Title: Phosphatidylinositol, phosphatidylethanolamine, phosphatidylserine and phosphatidylglycerol species in Saccharomyces cerevisiae carrying an empty vector

Budding yeast cells were grown in synthetic glucose medium while carrying a control plasmid that lacks the coding sequence of the bacterial cyclopropane-fatty-acyl phospholipid synthase (CFAse). Whole-cell lipid extracts were analysed by reverse-phase liquid chromatography with negative-mode mass spectrometry, which detects phosphatidylinositol, phosphatidylethanolamine, phosphatidylserine and phosphatidylglycerol. Only a small targeted panel of 32- and 34-carbon species with one or two double bonds was quantified, so this reflects the composition of that panel rather than the whole lipidome.

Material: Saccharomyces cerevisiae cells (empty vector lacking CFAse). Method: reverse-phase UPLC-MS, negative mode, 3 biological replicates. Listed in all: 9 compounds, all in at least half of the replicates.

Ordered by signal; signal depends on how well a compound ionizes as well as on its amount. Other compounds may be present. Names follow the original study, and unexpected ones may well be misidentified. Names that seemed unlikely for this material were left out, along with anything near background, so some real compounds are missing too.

PI 32:1; PI 32:2; PE 32:2; PE 34:2; PE 32:1; PE 34:1; PS 32:1; PS 32:2; PG 32:1.

PI 32:1 gives by far the strongest signal, followed by PI 32:2 and the PE species, and PG 32:1 is barely detected. Because each phospholipid class ionizes with a different efficiency, comparisons across classes are less reliable than comparisons among species of one class.